Title: Metabolite changes in wheat (Triticum aestivum) anthers after 24 hours of co-culture with Fusarium graminearum

Detached fertile wheat anthers were co-cultured with Fusarium graminearum, the fungus behind Fusarium head blight (scab), and compared at 24 hours and at the moment of inoculation. The study asks which anther metabolites, phosphatidylcholine in particular, favour the infection. Because the anthers were kept in culture over the whole period, the comparison reflects both the fungus and time spent in culture. Metabolites come from both the plant tissue and the growing fungus.

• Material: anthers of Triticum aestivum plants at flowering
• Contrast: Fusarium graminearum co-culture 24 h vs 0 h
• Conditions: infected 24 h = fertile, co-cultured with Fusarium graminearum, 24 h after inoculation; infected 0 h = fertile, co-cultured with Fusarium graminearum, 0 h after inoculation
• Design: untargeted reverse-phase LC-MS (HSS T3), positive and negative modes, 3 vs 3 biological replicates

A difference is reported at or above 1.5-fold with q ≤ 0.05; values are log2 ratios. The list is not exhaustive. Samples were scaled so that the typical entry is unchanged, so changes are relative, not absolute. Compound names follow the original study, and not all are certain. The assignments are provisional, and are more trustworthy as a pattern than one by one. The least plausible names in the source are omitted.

Of 125 compounds compared, 33 were higher and 23 lower in “infected 24 h” than in “infected 0 h”.

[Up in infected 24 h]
• Hypoxanthine — +5.8, 3/3 agree
• 4-Hydroxycinnamoylagmatine — +4.6, 3/3 agree
• Guanine — +4.5, 3/3 agree
• p-Coumaroylputrescine — +4.4, 3/3 agree
• Ferulic acid — +4.3, 3/3 agree
• 9,10-DiHOME — +4.0, 3/3 agree
• Xanthine — +3.3, 3/3 agree
• Pipecolic acid — +3.3, 3/3 agree
• Methionine — +3.0, 3/3 agree
• Riboflavin — +2.8, 3/3 agree
• Uracil — +2.6, 3/3 agree
• Tyr-His — +2.5, 3/3 agree
• Pyridoxamine — +2.5, 3/3 agree
• Asn-Tyr — +2.4, 3/3 agree
• Thr-Pro — +2.3, 3/3 agree
• Arginine — +2.3, 3/3 agree
• Pseudouridine — +2.1, 3/3 agree
• Val-Val — +2.1, 3/3 agree
• Threonine — +2.1, 3/3 agree
• Tryptophan — +2.1, 3/3 agree
• Tyr-Asp — +1.9, 3/3 agree
• Val-Trp — +1.8, 3/3 agree
• Val-Asp — +1.8, 3/3 agree
• Phenylalanine — +1.7, 3/3 agree
• Tyrosine — +1.7, 3/3 agree
• Pyridoxine — +1.6, 3/3 agree
• beta-Alanine — +1.5, 3/3 agree
• Histidine — +1.5, 3/3 agree
• Succinic acid — +1.4, 3/3 agree
• Tyr-Val — +1.4, 3/3 agree
• alpha-Linolenic acid — +1.1, 3/3 agree
• Val-Pro — +1.1, 3/3 agree
• Serine — +0.8, 3/3 agree

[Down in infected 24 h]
• Glutathione — -5.9, 2/2 agree
• LPC 18:2 — -3.7, 3/3 agree
• LPC 18:3 — -3.7, 3/3 agree
• Malic acid — -3.5, 3/3 agree
• LPE 18:3 — -3.3, 3/3 agree
• MG 18:3 — -3.2, 3/3 agree
• LPE 18:2 — -3.2, 3/3 agree
• AMP — -3.2, 2/2 agree
• Adenosine — -2.9, 3/3 agree
• LPC 18:1 — -2.7, 3/3 agree
• cis-Aconitic acid — -2.5, 3/3 agree
• LPE 18:1 — -2.2, 3/3 agree
• LPA 16:0 — -2.2, 3/3 agree
• S-Adenosylmethionine — -1.9, 3/3 agree
• 5'-Methylthioadenosine — -1.9, 3/3 agree
• Deoxycytidine — -1.4, 3/3 agree
• Val-Met — -1.3, 3/3 agree
• LPA 18:1 — -1.3, 3/3 agree
• FAD — -1.1, 3/3 agree
• LPE 16:0 — -1.1, 3/3 agree
• FMN — -0.9, 3/3 agree
• Trp-Phe — -0.9, 3/3 agree
• LPC 16:0 — -0.8, 3/3 agree

Hydroxycinnamic acid amides rise strongly, with 4-hydroxycinnamoylagmatine up about 24-fold and p-coumaroylputrescine up about 22-fold, alongside ferulic acid; such amides are well-known wheat defence compounds induced by Fusarium. Lysophospholipids with 18:1–18:3 chains fall, as does glutathione, while purine bases such as hypoxanthine, guanine and xanthine accumulate. Some of the increases may come from fungal metabolism and not from the anther, and without an uninfected control kept in culture for 24 hours, the effect of infection cannot be separated from that of detachment and culture.